Title: Positive-mode leaf metabolites of maize B73 seedlings 48 h after re-watering versus at the end of 96 h PEG-6000 stress

Maize B73 seedlings were exposed to PEG-6000 for 96 h to impose drought-like osmotic stress, after which the PEG was removed and the plants were allowed to recover. Leaves from plants 48 h into recovery were compared with leaves at the end of the stress period, using widely targeted LC-MS/MS in positive ion mode.

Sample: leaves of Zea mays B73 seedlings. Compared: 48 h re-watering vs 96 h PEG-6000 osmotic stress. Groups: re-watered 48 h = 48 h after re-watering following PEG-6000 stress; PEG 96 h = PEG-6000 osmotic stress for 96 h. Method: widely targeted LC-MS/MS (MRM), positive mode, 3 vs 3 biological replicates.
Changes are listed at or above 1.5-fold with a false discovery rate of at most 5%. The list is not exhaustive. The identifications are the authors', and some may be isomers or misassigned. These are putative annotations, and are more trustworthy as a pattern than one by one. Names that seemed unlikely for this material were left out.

Of 123 compounds compared, 19 were higher and 25 lower in “re-watered 48 h” than in “PEG 96 h”.

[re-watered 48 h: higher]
• LPC 18:1: 5.3-fold
• Pipecolic acid: 3.4-fold
• Pro-Phe: 3.2-fold
• Pyroglutamic acid: 2.8-fold
• MG 18:2 (tentative): 2.7-fold
• Jasmonic acid: 2.6-fold
• 3-O-Feruloylquinic acid (tentative): 2.5-fold
• Phe-Ile: 2.3-fold
• LPC 18:2: 2.2-fold
• Adenosine (tentative): 2.1-fold
• Tricin 4'-O-(guaiacylglycerol) ether: 2-fold
• MG 18:3: 1.9-fold
• cis-Zeatin riboside: 1.9-fold
• LPE 18:1 (tentative): 1.8-fold
• Pantothenic acid: 1.7-fold
• Guanosine: 1.6-fold
• MG 18:1: 1.6-fold
• AMP: 1.5-fold
• p-Coumaroylputrescine: 1.5-fold

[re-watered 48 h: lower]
• Proline (tentative): 9.5-fold
• Tryptophan: 4.4-fold
• Phenylalanine: 4.4-fold
• Serine: 4.4-fold
• GABA: 3.8-fold
• Glycerophosphocholine: 3.6-fold
• Isoleucine (tentative) or Leucine (tentative): 3.3-fold
• Lysine: 3.2-fold
• Valine (tentative): 3.2-fold
• 2-Aminoadipic acid: 3-fold
• Glutamine: 2.7-fold
• Asparagine: 2.6-fold
• LPE 16:0: 2.5-fold
• N-Feruloyltyramine (tentative): 2.3-fold
• Threonine: 2.2-fold
• Glutamic acid: 2.2-fold
• LPE 18:3: 2.1-fold
• LPE 18:0: 2-fold
• Histidine: 2-fold
• Ornithine: 1.9-fold
• DIBOA: 1.9-fold
• Tyr-Val: 1.8-fold
• Tyrosine (tentative): 1.8-fold
• 1-Aminocyclopropanecarboxylic acid (tentative): 1.6-fold
• 2-Phenylethanol: 1.5-fold

Recovery was marked by a steep drop in proline, about 9.5-fold, and in many other free amino acids, including tryptophan, phenylalanine and GABA, which had accumulated under stress. Lysophosphatidylcholine 18:1, pipecolic acid and jasmonic acid were higher after re-watering. The recovered plants are also two days older than the stressed ones.